Title: Annotated metabolites in the choanosome of the deep-sea sponge Geodia barretti from the Davis Strait, 400–800 m

Geodia barretti is a large North Atlantic demosponge that hosts a dense, diverse microbial community. Inner tissue (choanosome) was taken from specimens trawled on the Davis Strait slope in waters shallower than 1000 m, which are dominated by the Irminger Current. The freeze-dried tissue was extracted with aqueous methanol and profiled by liquid chromatography–mass spectrometry. Only a panel of manually annotated compounds is reported, so this is not a full metabolome.

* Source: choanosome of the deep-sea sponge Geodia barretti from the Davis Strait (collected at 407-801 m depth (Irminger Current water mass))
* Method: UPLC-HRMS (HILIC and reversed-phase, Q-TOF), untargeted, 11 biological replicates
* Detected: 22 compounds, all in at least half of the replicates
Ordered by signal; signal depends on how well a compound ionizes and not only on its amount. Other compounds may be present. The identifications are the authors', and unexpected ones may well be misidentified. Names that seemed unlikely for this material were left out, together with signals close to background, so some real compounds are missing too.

{"Rank": 1, "Molecule": "Barettin"}
{"Rank": 2, "Molecule": "Cyclo(Pro-Arg)"}
{"Rank": 3, "Molecule": "6-Bromoconicamin"}
{"Rank": 4, "Molecule": "Choline sulfate"}
{"Rank": 5, "Molecule": "Arsenobetaine"}
{"Rank": 6, "Molecule": "6-Bromo-8-hydroxyconicamin"}
{"Rank": 7, "Molecule": "Geobarrettin C"}
{"Rank": 8, "Molecule": "Choline"}
{"Rank": 9, "Molecule": "Betaine"}
{"Rank": 10, "Molecule": "8,9-Dihydrobarettin"}
{"Rank": 11, "Molecule": "Geobarrettin B"}
{"Rank": 12, "Molecule": "Barrettide A"}
{"Rank": 13, "Molecule": "6-Bromohypaphorine"}
{"Rank": 14, "Molecule": "Geobarrettin A"}
{"Rank": 15, "Molecule": "Barrettide B"}
{"Rank": 16, "Molecule": "Carnitine"}
{"Rank": 17, "Molecule": "Histamine"}
{"Rank": 18, "Molecule": "8,9-Dihydro-8-hydroxybarettin"}
{"Rank": 19, "Molecule": "Creatine"}
{"Rank": 20, "Molecule": "2-Methylbutyrylcarnitine"}
{"Rank": 21, "Molecule": "Acetylcholine"}
{"Rank": 22, "Molecule": "Phosphocholine"}

Brominated tryptophan-derived alkaloids typical of this sponge dominate the panel: barettin, 6-bromoconicamin, geobarrettins and 6-bromohypaphorine. Small osmolytes such as choline sulfate, betaine and arsenobetaine also rank high. Ion signal depends on how well each compound ionizes, so these are not amounts.